Metabolites detected in human plasma from gastric cancer patients and non-cancer controls by reverse-phase LC-MS (negative mode)

People with gastric cancer and non-cancer controls (healthy, gastritis or intestinal metaplasia) gave fasting plasma before gastroscopy or surgery. Methanol extracts were profiled by untargeted liquid chromatography-mass spectrometry. This list comes from a reverse-phase C18 separation run at alkaline pH in negative ionization mode, which suits fatty acids, bile acids, steroid conjugates and sulfated phenolics.

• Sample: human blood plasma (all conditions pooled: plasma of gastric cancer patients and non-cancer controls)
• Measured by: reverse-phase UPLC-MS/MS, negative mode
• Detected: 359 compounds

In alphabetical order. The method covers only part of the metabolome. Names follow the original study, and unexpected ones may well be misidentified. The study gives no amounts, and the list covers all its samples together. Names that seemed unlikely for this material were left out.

1,2,3-Benzenetriol sulfate; 1,3,7-Trimethyluric acid; 1,3-Dimethyluric acid; 1,5-Anhydroglucitol; 1,7-Dimethyluric acid; 1-Methyl-5-imidazolelactic acid; 1-Methylxanthine; 11beta-Hydroxyandrosterone 3-glucuronide; 11beta-Hydroxyetiocholanolone glucuronide (tentative); 12,13-DiHOME; 13-HODE or 9-HODE; 16-Hydroxyhexadecanoic acid; 16alpha-Hydroxy-DHEA 3-sulfate; 17alpha-Hydroxypregnanolone glucuronide; 17alpha-Hydroxypregnenolone 3-sulfate; 2'-O-Methyluridine; 2,6-Dihydroxybenzoic acid.
2-Aminooctanoic acid; 2-Furoylglycine; 2-Hydroxy-3-methylpentanoic acid; 2-Hydroxycaproic acid; 2-Hydroxydecanedioic acid; 2-Hydroxydecanoic acid; 2-Hydroxyisocaproic acid; 2-Hydroxylauric acid; 2-Hydroxyoctanoic acid; 2-Hydroxypalmitic acid; 2-Hydroxyphenylacetic acid; 2-Hydroxystearic acid; 2-Methoxyhydroquinone sulfate; 2-Methoxyresorcinol sulfate; 21-Hydroxypregnenolone disulfate; 3-(3-Hydroxyphenyl)propanoic acid; 3-(3-Hydroxyphenyl)propionic acid sulfate.
3-Hydroxy-2-methylpyridine sulfate; 3-Hydroxydecanoic acid; 3-Hydroxydodecanedioic acid (tentative); 3-Hydroxydodecanoic acid; 3-Hydroxyhexanoic acid; 3-Hydroxyhippuric acid; 3-Hydroxyisovaleric acid; 3-Hydroxymyristic acid; 3-Hydroxyoctanoic acid; 3-Hydroxypyridine sulfate; 3-Hydroxysebacic acid; 3-Hydroxystearic acid; 3-Methoxycatechol sulfate; 3-Methyl-2-oxobutanoic acid; 3-Methyl-2-oxovaleric acid; 3-Methylcatechol sulfate; 3-Methylhistidine.
3-Methylxanthine; 3beta,7alpha-Dihydroxy-5-cholestenoic acid; 3beta-Hydroxy-5-cholenoic acid; 3beta-Hydroxy-5-cholestenoic acid; 4-Acetamidobutanoic acid; 4-Acetylcatechol sulfate; 4-Acetylphenol sulfate; 4-Allylphenol sulfate; 4-Allylpyrocatechol sulfate; 4-Ethylcatechol sulfate; 4-Ethylphenyl sulfate; 4-Hydroxybenzaldehyde; 4-Hydroxyhippuric acid; 4-Hydroxyphenylacetic acid; 4-Hydroxyphenylacetylglutamine; 4-Hydroxyphenyllactic acid; 4-Hydroxyphenylpyruvic acid.
4-Methoxyphenol sulfate; 4-Methylcatechol sulfate; 4-Methylguaiacol sulfate; 4-Pyridoxic acid; 4-Vinylcatechol sulfate; 4-Vinylguaiacol sulfate; 4-Vinylphenol sulfate; 5-Hydroxy-2-methylpyridine sulfate; 5-Hydroxyhexanoic acid; 5-Hydroxyindole sulfate; 5-Hydroxyindoleacetic acid; 5-Methyluridine; 5alpha-Androstan-3alpha,17alpha-diol monosulfate; 5alpha-Androstane-3alpha,17alpha-diol disulfate; 5alpha-Androstane-3alpha,17beta-diol disulfate; 5alpha-Androstane-3alpha,17beta-diol monosulfate; 5alpha-Androstane-3beta,17alpha-diol disulfate.
5alpha-Androstane-3beta,17beta-diol disulfate; 5alpha-Androstane-3beta,17beta-diol monosulfate; 5alpha-Pregnane-3beta,20alpha-diol disulfate; 5alpha-Pregnane-3beta,20alpha-diol monosulfate; 5alpha-Pregnane-3beta,20beta-diol monosulfate; 5alpha-Pregnane-diol disulfate; 6-Bromotryptophan; 6-Hydroxyindole sulfate; 6-Oxopiperidine-2-carboxylic acid; 7-Ketodeoxycholic acid; 7-Ketolithocholic acid; 7alpha-Hydroxy-3-oxo-4-cholestenoic acid; 9,10-DiHOME; 9-Hydroxystearic acid; Acesulfame; Acetaminophen glucuronide; Acetaminophen sulfate.
Acisoga; Aconitic acid; Androstanediol monosulfate; Androstenediol disulfate; Androstenediol monosulfate; Androsterone glucuronide; Androsterone sulfate; Arachidic acid; Arachidonic acid; Azelaic acid; Benzoic acid; beta-Citrylglutamic acid; Butyric acid; C-Glycosyltryptophan; Capric acid; Caproic acid; Caprylic acid.
Catechol sulfate; Chenodeoxycholic acid sulfate; Cholic acid; Cinnamoylglycine; cis-3,4-Methyleneheptanoic acid; cis-3,4-Methyleneheptanoylglycine; Citric acid; CMPF; Corticosterone; Cortisol; Cortisone; Cortolone glucuronide; Daidzein sulfate; Decadienedioic acid; Dehydroepiandrosterone sulfate; delta-CEHC (tentative); delta-CEHC glucuronide (tentative).
Deoxycholic acid 3-sulfate; Deoxycholic acid glucuronide; Deoxycholic acid sulfate (tentative); Deoxyuridine; Desaminotyrosine; Dihydroferulic acid; Dihydroferulic acid sulfate; Dihydrothymine; Dihydrouridine; Docosahexaenoic acid; Docosanedioic acid; Dodecanedioic acid; Dopamine 3-O-sulfate; Dopamine 4-sulfate; Eicosanedioic acid; EPA; Epiandrosterone sulfate.
Equol glucuronide; Equol sulfate; Ethyl alpha-glucopyranoside; Etiocholanolone glucuronide; Eugenol sulfate; FA 10:1; FA 10:1 (tentative); FA 12:1; FA 12:1 (tentative); FA 14:1; FA 14:2 (tentative); FA 16:2; FA 17:1; FA 18:3; FA 19:1; FA 20:1; FA 20:2.
FA 20:3; FA 22:1; FA 22:2; FA 22:3; FA 22:4; FA 22:5; FA 24:6; Ferulic acid 4-sulfate; Fibrinopeptide A (tentative); Fibrinopeptide A, des-Ala(1) (tentative); Fibrinopeptide A, phosphono-Ser(3) (tentative); Fibrinopeptide B (1-13) (tentative); gamma-CEHC; gamma-CEHC glucuronide (tentative); gamma-Glu-Trp; gamma-Glu-Tyr; Genistein sulfate (tentative).
Glycerol; Glycitein sulfate; Glycochenodeoxycholic acid; Glycochenodeoxycholic acid 3-sulfate; Glycochenodeoxycholic acid glucuronide; Glycocholenic acid sulfate (tentative); Glycocholic acid; Glycodeoxycholic acid 3-sulfate; Glycodeoxycholic acid glucuronide; Glycohyocholic acid; Glycolithocholic acid; Glycoursodeoxycholic acid; Glycoursodeoxycholic acid sulfate; Guaiacol sulfate; Heptadecanoic acid; Heptanoic acid; Hexadecanedioic acid.
Hexanoylglutamine; Hexanoylglycine; Hippuric acid; Histidine; Homovanillic acid; Hydrocinnamic acid; Hydroquinone sulfate; Hydroxy-CMPF (tentative); Hyocholic acid; Hypoxanthine; Ile-Gly; Indole-3-acetic acid; Indole-3-propionic acid; Indoleacetyl glutamine; Indolelactic acid; Indoxyl glucuronide; Indoxyl sulfate.
Inosine; Isobutyrylglycine; Isocaproic acid; Isoursodeoxycholic acid; Isoursodeoxycholic acid sulfate; Isovaleric acid; Ketoleucine; Kynurenic acid; Lauric acid; Linoleic acid; Lithocholic acid sulfate; LPA 18:2 (tentative); LPC 16:0 (tentative); LPE 18:0 (tentative); LPG 16:0 (tentative); LPG 18:1 (tentative); LPG 18:2 (tentative).
LPI 16:0; LPI 18:0; LPI 18:1 (tentative); LPI 18:2 (tentative); LPI 20:4 (tentative); Malic acid; Maltol sulfate; Maltotetraose; Maltotriose; Mesobilirubinogen; Metabolonic lactone sulfate (tentative); Methyl 4-hydroxybenzoate sulfate; Methyl glucopyranoside; MG 18:1; MG 18:2; MG 20:4; Myristic acid.
N-Acetyl-beta-alanine; N-Acetylcarnosine; N-Acetylcitrulline; N-Acetylhistidine; N-Acetylisoleucine; N-Acetylkynurenine; N-Acetylleucine; N-Acetylmethionine; N-Acetylphenylalanine; N-Acetyltaurine; N-Acetylthreonine; N-Acetyltryptophan; N-Acetyltyrosine; N-Acetylvaline; N-Formylanthranilic acid; N-Formylmethionine; N-Lactoyl isoleucine.
N-Lactoyl-phenylalanine; N-Lactoylleucine; N-Lactoyltyrosine; N-Lactoylvaline; N-Linoleoyltaurine (tentative); N-Oleoyl taurine; N-Palmitoylglycine; N1-Methyl-2-pyridone-5-carboxamide; N2,N5-Diacetylornithine; N5-Acetylornithine; N6-Acetyllysine; N6-Carbamoylthreonyladenosine; Nonadecanoic acid; Nonanoic acid; o-Cresol sulfate; O-Sulfotyrosine; Octadecadienedioic acid (tentative).
Octadecanedioic acid; Octadecenedioic acid (tentative); Oleic acid or Vaccenic acid; Oleoyl ethanolamide; Oxalic acid; p-Cresol glucuronide (tentative); p-Cresol sulfate; Palmitic acid; Palmitoleic acid; Palmitoylethanolamide; Pantothenic acid; Paraxanthine; Pentadecanoic acid; Perfluorooctanoic acid (tentative); Phenol sulfate; Phenyl glucuronide; Phenylacetic acid.
Phenylacetylglutamic acid; Phenylacetylglutamine; Phenyllactic acid; Phytanic acid; Picolinoylglycine; Pregnanediol 3-O-glucuronide; Pregnanolone sulfate or Allopregnanolone sulfate; Pregnenediol sulfate (tentative); Pregnenetriol disulfate (tentative); Pregnenetriol sulfate (tentative); Pregnenolone sulfate; Pseudouridine; Pyroglutamic acid; Pyrraline; Riboflavin; S-Adenosylhomocysteine; S-Methylcysteine.
Saccharin; Salicyluric acid; Sebacic acid; Stearic acid; Stearidonic acid; Succinyladenosine; Sulfate (tentative); Sulfolithocholylglycine (tentative); Tartronic acid; Taurochenodeoxycholic acid; Taurochenodeoxycholic acid 3-sulfate; Taurocholenate sulfate (tentative); Taurocholic acid; Taurodeoxycholic acid 3-sulfate; Taurolithocholic acid 3-sulfate; Tauroursodeoxycholic acid; Tetradecadienedioic acid (tentative).
Tetradecanedioic acid; Tetrahydrocortisol glucuronide; Tetrahydrocortisol sulfate; Tetrahydrocortisone glucuronide; Theophylline; Thymol sulfate; Thyroxine; trans-2-Hexenoylglycine; Tridecenedioic acid (tentative); Tyramine O-sulfate; Undecanedioic acid; Undecanoic acid; Uric acid; Uridine; Ursodeoxycholic acid; Vanillactic acid; Vanilloylglycine.
Vanillylmandelic acid; Xanthosine.

Sulfated and glucuronidated conjugates are prominent: many phenolic sulfates of dietary or gut-microbial origin (p-cresol sulfate, indoxyl sulfate, catechol sulfates), sulfated androgens and pregnane steroids such as DHEA sulfate, and conjugated bile acids. Exogenous compounds reflect diet, medication and environment, for example caffeine metabolites, acetaminophen conjugates, the sweeteners acesulfame and saccharin, soy isoflavone sulfates and perfluorooctanoic acid. Fibrinopeptides are released when thrombin cleaves fibrinogen, so in anticoagulated plasma they reflect coagulation activity in the body or during blood collection.